# PC 18:0_22:6

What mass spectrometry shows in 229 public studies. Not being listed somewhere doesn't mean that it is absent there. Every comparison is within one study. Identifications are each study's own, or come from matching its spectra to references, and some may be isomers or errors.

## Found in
- blood serum (Homo sapiens)  24 studies
- blood plasma (Homo sapiens)  23 studies
- blood serum (Mus musculus)  23 studies
- liver (Mus musculus)  12 studies
- heart (Mus musculus)  10 studies
- feces (Mus musculus)  7 studies
- brain (Mus musculus)  5 studies
- colon (Mus musculus)  5 studies
- blood plasma (Mus musculus)  5 studies
- blood serum (Rattus norvegicus)  5 studies
- breast milk (Homo sapiens)  3 studies
- gastrocnemius muscle (Mus musculus)  3 studies
- blood plasma (Bos taurus)  2 studies
- MDA-MB-231 cells (Homo sapiens)  2 studies
- lung (Mus musculus)  2 studies
- striatum (Mus musculus)  2 studies
- hippocampus (Mus musculus)  2 studies
- skin (Mus musculus)  2 studies
- blood plasma (Rattus norvegicus)  2 studies
- cecal content (Rattus norvegicus)  2 studies
- blood serum (Sus scrofa)  2 studies
- blood plasma (Sus scrofa)  2 studies
- coelomic fluid (Azumapecten farreri)  1 study
- blood serum (Bos taurus)  1 study
- mammary epithelial cells (Bos taurus)  1 study
- blood serum (Canis lupus familiaris)  1 study
- lung (Canis lupus familiaris)  1 study
- lung (Canis lupus familiaris with Toxocara canis)  1 study
- semen (Capra hircus)  1 study
- sperm (Crassostrea gigas)  1 study
- oocytes (Crassostrea gigas)  1 study
- kidney marrow (Danio rerio)  1 study
- blood plasma (Gallus gallus)  1 study
- blood plasma (Gallus gallus with Mycoplasma synoviae)  1 study
- cecal contents (Gallus gallus)  1 study
- blood serum (Gallus gallus)  1 study
- liver (Gallus gallus)  1 study
- blood (Homo sapiens)  1 study
- liver (Homo sapiens)  1 study
- HONE-1 cells (Homo sapiens)  1 study
- HL-60 cells (Homo sapiens)  1 study
- aortic valve (Homo sapiens)  1 study
- HCT116 cells (Homo sapiens)  1 study
- iPSC-derived brain organoids (Homo sapiens)  1 study
- colostrum (Homo sapiens)  1 study
- colorectal tumor (Homo sapiens)  1 study
- breast cancer xenograft (Homo sapiens with Mus musculus)  1 study
- breast cancer xenograft (Homo sapiens with Mus musculus with Gallus gallus)  1 study
- LIM1215 cells (Homo sapiens)  1 study
- diabetic foot ulcer (Homo sapiens with Staphylococcus aureus)  1 study
- NCI-H460 cells (Homo sapiens)  1 study
- HEC-1-B cells (Homo sapiens)  1 study
- left atrial appendage (Homo sapiens)  1 study
- synovial fluid (Homo sapiens)  1 study
- seminal plasma (Homo sapiens)  1 study
- N/TERT-1 cells (Homo sapiens)  1 study
- Hep3B cells (Homo sapiens)  1 study
- cortical organoids (Homo sapiens)  1 study
- podocytes (Homo sapiens)  1 study
- SH-SY5Y cells (Homo sapiens)  1 study
- Ramos cells (Homo sapiens)  1 study
- saliva (Homo sapiens)  1 study
- urine (Homo sapiens)  1 study
- B cells (Homo sapiens)  1 study
- B cells (Homo sapiens with Human gammaherpesvirus 4)  1 study
- PC-3M cells (Homo sapiens)  1 study
- skin (Homo sapiens)  1 study
- patient-derived xenograft tumor (Homo sapiens with Mus musculus)  1 study
- breast tumor (Homo sapiens)  1 study
- leukocytes (Homo sapiens)  1 study
- blood plasma (Homo sapiens with Trypanosoma brucei)  1 study
- gingiva (Homo sapiens)  1 study
- uterine fluid (Homo sapiens)  1 study
- meningioma (Homo sapiens)  1 study
- MCF-7 cells (Homo sapiens)  1 study
- glioblastoma xenograft (Homo sapiens with Mus musculus)  1 study
- regulatory T cells (Homo sapiens)  1 study
- OVCAR-8 cells (Homo sapiens)  1 study
- cerebral cortex (Homo sapiens)  1 study
- corpus callosum (Homo sapiens)  1 study
- PANC-1 cells (Homo sapiens)  1 study
- SW1990 cells (Homo sapiens)  1 study
- pancreas (Homo sapiens)  1 study
- Panc 10.05 cells (Homo sapiens)  1 study
- breast cancer cell lines (Homo sapiens)  1 study
- ISE6 cells (Ixodes scapularis)  1 study
- ISE6 cells (Ixodes scapularis with Anaplasma phagocytophilum)  1 study
- ISE6 cells (Ixodes scapularis with Borrelia burgdorferi)  1 study
- ISE6 cells (Ixodes scapularis with Rickettsia buchneri)  1 study
- intestinal contents (Micropterus salmoides)  1 study
- bone marrow mesenchymal stromal cells (Mus musculus)  1 study
- EO771 cells (Mus musculus)  1 study
- sperm (Mus musculus)  1 study
- bone marrow-derived osteoclasts (Mus musculus)  1 study
- RAW264.7 cells (Mus musculus)  1 study
- medial prefrontal cortex (Mus musculus)  1 study
- BV-2 cells (Mus musculus)  1 study
- tumor-associated macrophages (Mus musculus)  1 study
- frontal lobe (Mus musculus)  1 study
- skin wound (Mus musculus)  1 study
- spleen B cells (Mus musculus)  1 study
- MSIE cells (Mus musculus)  1 study
- C2C12 cells (Mus musculus)  1 study
- hepatocytes (Mus musculus)  1 study
- left ventricle (Mus musculus)  1 study
- milk (Mus musculus)  1 study
- liver tumor (Mus musculus)  1 study
- colorectal tumor (Mus musculus)  1 study
- subcutaneous adipose tissue (Mus musculus)  1 study
- intestinal contents (Mus musculus)  1 study
- intestinal contents (Mus musculus with Escherichia coli)  1 study
- colon contents (Mus musculus)  1 study
- epididymal white adipose tissue (Mus musculus)  1 study
- skeletal muscle (Mus musculus)  1 study
- visceral white adipose tissue (Mus musculus)  1 study
- CD8-positive T cells (Mus musculus)  1 study
- embryonic stem cells (Mus musculus)  1 study
- prostate (Mus musculus)  1 study
- placenta (Mus musculus)  1 study
- fetal serum (Mus musculus)  1 study
- quadriceps muscle (Mus musculus)  1 study
- kidney (Mus musculus)  1 study
- embryonic fibroblasts (Mus musculus)  1 study
- eye (Mus musculus)  1 study
- bone marrow-derived megakaryocytes (Mus musculus)  1 study
- megakaryocytes (Mus musculus)  1 study
- cerebral cortex (Mus musculus)  1 study
- retina (Mus musculus)  1 study
- alveolar macrophages (Mus musculus)  1 study
- longissimus dorsi muscle (Ovis aries)  1 study
- blood plasma (Ovis aries)  1 study
- skeletal muscle satellite cells (Ovis aries)  1 study
- left ventricle (Papio anubis)  1 study
- esophagus (Rattus norvegicus)  1 study
- left ventricle (Rattus norvegicus)  1 study
- placenta (Sus scrofa)  1 study
- heart (Sus scrofa)  1 study
- liver (Sus scrofa)  1 study
- blubber (Tursiops truncatus)  1 study

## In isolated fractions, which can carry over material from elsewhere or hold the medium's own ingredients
- duodenum, mucus (Camelus bactrianus)  1 study
- jejunum, mucus (Camelus bactrianus)  1 study
- ileum, mucus (Camelus bactrianus)  1 study
- retina, photoreceptor outer segments (Danio rerio)  1 study
- PANC-1 cells, culture medium (Homo sapiens)  1 study
- brain, synaptic vesicles (Mus musculus)  1 study
- brain, synaptic junctions (Mus musculus)  1 study
- brain, crude synaptosomal fraction (Rattus norvegicus)  1 study
- brain, synaptosomes (Rattus norvegicus)  1 study
- brain, synaptic junctions (Rattus norvegicus)  1 study

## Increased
- splenic CD8+ T cells from 8-week-old C57BL/6J mice, cultured in vitro; 24 h activation vs naive (0 h): 2.2-fold (n=3)
- splenic CD8+ T cells from 8-week-old C57BL/6J mice, cultured in vitro; 48 h activation vs naive (0 h): 1.8-fold (n=3)
- feces of mice; high-fat diet vs control diet: 4.9-fold (n=3)
- feces of female C57BL/6J mice; antibiotic treatment vs untreated: 2.6-fold (n=8)
- liver of 90-week-old Rhode Island Red hens; severe hepatic steatosis vs healthy liver: 2.8-fold (n=7)
- lung of female ApoE-/- mice; smoking cessation after 3 months vs continued cigarette smoke, 6 months: 1.7-fold (n=9)
- megakaryocytes from bone marrow of C57BL/6J mice; day 7 thrombopoietin culture vs freshly isolated day 0: 3.5-fold (n=3)
- dorsolateral prostate lobes of 24-week-old FVB mice; Hi-MYC vs wild type, both on high-fat diet: 1.6-fold (n=6)
- skin biopsies from the lower leg of older human adults; chronic venous ulcer edge vs unwounded skin: 2-fold (n=9)
- human SW1990 pancreatic cancer cells; JTC801 (3.5 µM, 12 h) vs untreated: 1.6-fold (n=6)

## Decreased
- megakaryocytes differentiated in culture with thrombopoietin from bone marrow cells of C57BL/6J mice; day 3 vs day 1 of megakaryocyte differentiation: 2-fold (n=3)
- colorectal tumours of AOM/DSS-treated female C57BL/6J mice; Faecalibacterium prausnitzii plus Peptostreptococcus stomatis vs no bacterial intervention: 3.7-fold (n=3)
- immortalized mouse embryonic fibroblasts (Pkm2 floxed, Cre-ER); Pkm2 knockout (4-hydroxytamoxifen-induced Cre-ER) vs wild type: 2.5-fold (n=4)
- mouse EO771 breast cancer cells; palmitoleic acid (5 µM, 2 days) vs DMSO: 1.8-fold (n=3)
- kidneys of male C57BL/6J mice; ischemia-reperfusion injury (45 days) vs uninjured, aged mice: 2.4-fold (n=3)
- kidneys of male C57BL/6J mice; aged (12 months) vs young (8 weeks), both after ischemia-reperfusion injury: 1.7-fold (n=3)
- lung of female ApoE-/- mice; cigarette smoke vs filtered air, 6 months: 1.6-fold (n=9)
- seminal plasma of men; gonadotropin-treated idiopathic hypogonadotropic hypogonadism vs healthy: 5-fold (n=13)